Orientin

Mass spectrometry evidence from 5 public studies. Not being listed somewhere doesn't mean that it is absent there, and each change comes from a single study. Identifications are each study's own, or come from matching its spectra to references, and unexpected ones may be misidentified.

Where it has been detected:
  leaf (Arrhenatherum elatius): 1 study
  inflorescence (Cannabis sativa): 1 study
  leaf (Festuca rubra): 1 study
  leaf (Knautia arvensis): 1 study
  leaf (Ranunculus acris): 1 study
  seed (Sorghum bicolor): 1 study
  leaf (Trisetum flavescens): 1 study
  leaf (Triticum aestivum): 1 study
  leaf (Zea mays): 1 study